# Leaf metabolites of field-grown yacón (Smallanthus sonchifolius) at 90 versus 15 days after sprouting

Clonal yacón plants were grown in a field in southern Germany, and the first well-expanded leaf was sampled at the same hour on each collection day. This comparison sets leaves from plants in the stem-ramification phase, 90 days after sprouting, against leaves from newly sprouted plants at 15 days. Extracts were analysed by reverse-phase liquid chromatography–mass spectrometry in negative ion mode. Yacón leaves are rich in caffeic acid esters (chlorogenic and caffeoylaltraric acids) and flavonoids, both products of the phenylpropanoid pathway.

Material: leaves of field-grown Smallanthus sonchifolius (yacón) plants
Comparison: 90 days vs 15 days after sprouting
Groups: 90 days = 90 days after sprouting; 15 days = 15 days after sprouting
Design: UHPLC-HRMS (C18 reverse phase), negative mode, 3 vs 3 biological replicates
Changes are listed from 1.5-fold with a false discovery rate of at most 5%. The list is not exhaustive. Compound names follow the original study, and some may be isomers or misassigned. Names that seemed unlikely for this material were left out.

Of 14 compounds compared, 8 were higher and none lower in “90 days” than in “15 days”.

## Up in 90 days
molecule	factor	consistent_replicates	q
Hyperoside	330x	3/3	0.0007
Quercetin O-pentoside	270x	3/3	0.0005
Rutin	100x	3/3	0.0007
3,5-Dicaffeoylquinic acid	18x	3/3	0.007
Quinic acid	7.7x	3/3	0.03
Monocaffeoylaltraric acid	6.3x	3/3	0.03
Trihydroxydimethoxyflavone	3.6x	3/3	0.03
Dicaffeoylaltraric acid	2.7x	3/3	0.05

The largest increases are in quercetin glycosides (hyperoside, quercetin pentoside and rutin), which are barely detected in the youngest leaves. 3,5-Dicaffeoylquinic acid and mono- and dicaffeoylaltraric acid also rise. The two dates differ in weather and daylight as well as plant age, so the change reflects development together with season.